DGDG 16:0_18:2

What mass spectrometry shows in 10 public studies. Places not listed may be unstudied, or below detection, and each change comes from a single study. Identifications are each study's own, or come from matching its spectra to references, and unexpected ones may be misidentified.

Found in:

- shoot (Arabidopsis thaliana) | 2 studies
- root (Arabidopsis thaliana) | 1 study
- leaf (Arabidopsis thaliana) | 1 study
- leaf (Arabidopsis thaliana with Pseudomonas syringae) | 1 study
- cultured cells (Chlorella sp.) | 1 study
- needle (Cryptomeria fortunei) | 1 study
- shoot (Lavandula angustifolia) | 1 study
- flower bud (Malus domestica) | 1 study
- seed (Medicago truncatula) | 1 study
- phloem (Populus tremula) | 1 study
- leaf (Zea mays) | 1 study

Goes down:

- ire1a ire1b double mutant vs wild type, both on 100 ng/ml tunicamycin, in shoots of 14-day-old Arabidopsis thaliana seedlings grown in vitro: 1.6× (n=6)